# CL 16:1_18:1_18:2_18:2

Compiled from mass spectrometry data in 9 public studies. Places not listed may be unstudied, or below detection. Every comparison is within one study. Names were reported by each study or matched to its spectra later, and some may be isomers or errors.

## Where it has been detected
- liver (Mus musculus) [2 studies]
- cultured cells (Candida albicans) [1 study]
- cancer-associated adipocytes (Mus musculus) [1 study]
- inguinal white adipose tissue (Mus musculus) [1 study]
- colon (Mus musculus) [1 study]
- hepatocytes (Mus musculus) [1 study]
- heart (Mus musculus) [1 study]
- skeletal muscle satellite cells (Ovis aries) [1 study]

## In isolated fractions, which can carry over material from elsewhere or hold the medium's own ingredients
- flight muscle, mitochondria (Drosophila melanogaster) [1 study]

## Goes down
- colon tissue of mice; pre-IBD (high-fat diet plus antibiotics) vs healthy control: 1.6x (n=6)